== Polar metabolites of human blood plasma detected by negative-mode HILIC LC-MS ==

Heparinised venous blood from fasted healthy adults was spun gently at low speed to separate plasma from red blood cells. The plasma was then quenched in cold aqueous methanol, deproteinised by ultrafiltration, and analysed by zwitterionic HILIC with Orbitrap mass spectrometry in negative ion mode.

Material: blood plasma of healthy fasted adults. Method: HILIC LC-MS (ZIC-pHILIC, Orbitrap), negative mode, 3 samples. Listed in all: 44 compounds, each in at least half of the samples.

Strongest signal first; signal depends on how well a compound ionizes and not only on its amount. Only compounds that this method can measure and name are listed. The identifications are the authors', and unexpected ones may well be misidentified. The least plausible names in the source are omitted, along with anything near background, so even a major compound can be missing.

compound,detected_in
Uric acid,3/3
"1,5-Anhydroglucitol",3/3
Glucose,3/3
Taurine,3/3
Citric acid,3/3
Isoleucine,3/3
Leucine,3/3
Chenodeoxycholic acid,3/3
Indoxyl sulfate,3/3
Lysine,3/3
Quinolinic acid,3/3
Gluconic acid,3/3
Serine,3/3
Glutamic acid,3/3
myo-Inositol,3/3
Ornithine,3/3
Uracil,3/3
Glyceric acid,3/3
Asparagine,3/3
Hypoxanthine,3/3
2-Oxoglutaric acid,3/3
Malic acid,3/3
Uridine,3/3
UDP-N-acetylglucosamine,3/3
UDP-glucose,3/3
Citramalic acid,3/3
Aspartic acid,3/3
Glucose 6-phosphate,3/3
Succinic acid,3/3
UTP,3/3
Fructose 6-phosphate,3/3
UMP,3/3
UDP-glucuronic acid,3/3
Quinic acid,3/3
Sedoheptulose 7-phosphate,3/3
Glycerol 2-phosphate,3/3
Guanosine,3/3
N-Acetylaspartic acid,3/3
GMP,3/3
UDP,3/3
CTP,3/3
CDP,2/3
cAMP,3/3
AICAR,2/3

Urate, 1,5-anhydroglucitol, glucose, taurine, citrate and branched-chain amino acids lead the list, as expected for circulating solutes. The gentle, low-speed spin leaves platelets and some cells in the plasma, so the small amounts of nucleotides, nucleotide sugars and sugar phosphates may partly come from cells.